Title: 21-Hydroxypregnanolone monosulfate

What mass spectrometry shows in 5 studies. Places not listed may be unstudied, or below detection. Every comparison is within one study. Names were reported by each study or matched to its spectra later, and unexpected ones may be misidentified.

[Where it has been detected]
feces (Homo sapiens)	2 studies
feces (Felis catus)	1 study
blood serum (Homo sapiens)	1 study
meconium (Homo sapiens)	1 study

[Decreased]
second vs first sampling time point (about 3 weeks later) [flash-frozen stool of human infants admitted to neonatal intensive care]: 34× (n=16)